Lipid species detected in undifferentiated wild-type mouse C2C12 cells

C2C12 is a mouse myoblast line that can also be pushed toward a brown adipocyte-like fate with an adipogenic induction cocktail. These cells were left undifferentiated and grown without added fatty acid. Their lipids were extracted with methyl tert-butyl ether and methanol and profiled by C30 reverse-phase liquid chromatography–tandem mass spectrometry in both ion modes.

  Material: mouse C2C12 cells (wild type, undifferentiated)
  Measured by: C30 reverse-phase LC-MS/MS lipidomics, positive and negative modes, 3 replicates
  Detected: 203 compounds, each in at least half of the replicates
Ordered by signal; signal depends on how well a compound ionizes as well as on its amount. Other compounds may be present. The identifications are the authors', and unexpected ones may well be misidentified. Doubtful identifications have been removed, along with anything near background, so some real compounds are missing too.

  PC 36:2
  PC 34:0
  TG 52:1
  SM 42:2;O2
  PC 32:0
  SM 42:1;O2
  PC O-34:1
  TG 50:1
  SM 41:1;O2
  TG 52:2
  SM 40:1;O2
  TG 54:2
  PC 36:3
  PC 38:3
  TG 52:3
  PC 32:1
  TG 48:1
  PC O-34:0
  TG 54:4
  TG 52:4
  TG 50:2
  TG 56:5
  PC O-32:0
  PC 38:5
  TG 54:3
  PC 38:4
  PG 36:2
  TG 56:6
  TG 48:2
  PC O-32:1
  PC O-36:1
  PC 30:0
  PS 36:1
  PC 34:1
  TG 50:4
  PC O-38:5
  PG 34:1
  TG 54:6
  SM 40:2;O2
  TG 50:3
  TG 48:3
  SM 35:1;O2
  TG 58:6
  PE 36:1
  PC 34:2
  PS 36:2
  TG 46:2
  PE P-38:5
  SM 41:2;O2
  PC O-36:2
  TG 56:4
  TG 56:2
  PE 36:2
  TG 52:5
  PC O-34:2
  PS 40:6
  TG 56:7
  PS 38:3
  PC O-36:4
  PE O-36:5
  PC 38:6
  PE 38:4
  PI 38:4
  PC 40:5
  PE 38:5
  PE O-34:2
  PI 38:5
  TG 56:8
  PC 38:1
  SM 36:2;O2
  SM 38:1;O2
  PE O-36:3
  PE O-36:2
  PG 36:1
  LPC 18:0
  PE O-38:7
  PE P-36:5
  Cer 42:2;O2
  TG 52:6
  PE O-40:6
  PI 38:3
  CL 68:2
  PE O-40:5
  PG 34:0
  TG 56:3
  PE 38:3
  PE O-38:5
  PC 40:6
  PE O-38:4
  HexCer 34:1;O2
  PS 38:4
  PC 38:2
  TG 46:1
  PG 38:4
  TG 54:5
  PS 40:5
  TG 58:7
  PG 34:2
  HexCer 42:1;O2
  PI 36:1
  PE 34:1
  TG 54:7
  PE 40:5
  TG 58:8
  PE O-34:1
  PC 40:4
  PE 34:2
  DG 38:4
  HexCer 42:2;O2
  PE O-36:4
  LPC 16:0
  Cer 42:1;O2
  Cer 34:1;O2
  PE P-40:6
  PI 36:2
  PG 32:1
  PE 36:3
  Cer 40:1;O2
  PE 40:6
  PC O-38:4
  LPE 18:0
  PE 32:1
  PS 38:5
  LPC 18:1
  PE 36:4
  LPG 18:1
  DG 36:3
  PI 36:4
  DG 36:2
  PI 38:6
  LPC 18:2
  PE 38:6
  CL 68:3
  DG 34:1
  PI 40:5
  CL 70:2
  DG 36:1
  PS 40:4
  LPE 18:1
  CL 70:3
  PA 36:2
  DG 38:5
  PE 34:0
  DG 38:3
  CL 72:7
  PE 40:4
  DG 34:2
  SM 38:2;O2
  Cer 36:1;O2
  CL 72:6
  LPE 16:0
  LPC 16:1
  CL 72:8
  CL 70:4
  PE P-34:2
  PS 34:2
  PI 40:4
  DG 34:0
  LPE 18:2
  MLCL 52:2
  DG 36:4
  PE 38:1
  LPC 20:4
  FA 18:1
  CL 70:6
  DG 38:6
  LPE 20:4
  PI 40:6
  Cer 32:1;O2
  Cer 38:1;O2
  SM 32:1;O2
  DG 32:0
  LPS 18:0
  CL 70:5
  PA 34:1
  Stearic acid
  LPC 14:0
  LPC 17:0
  LPE 22:5
  DG 32:1
  PS 36:4
  PE 32:2
  DG 38:2
  CL 72:5
  LPE 16:1
  FA 22:5
  PS 38:6
  PC 36:1
  LPC 22:5
  LPE 22:6
  FA 22:6
  LPC 20:1
  LPC 15:0
  CL 68:4
  DG 36:0
  CL 72:4
  CL 68:5
  FA 18:3
  PA 34:2
  LPC 22:6
  FA 20:2
  Myristic acid
  Heptadecanoic acid

Phosphatidylcholines, sphingomyelins and triacylglycerols fill the top of the list, while cardiolipins, lysophospholipids and free fatty acids rank lower. Different lipid classes ionize with very different efficiency, so ranks across classes do not reflect relative amounts.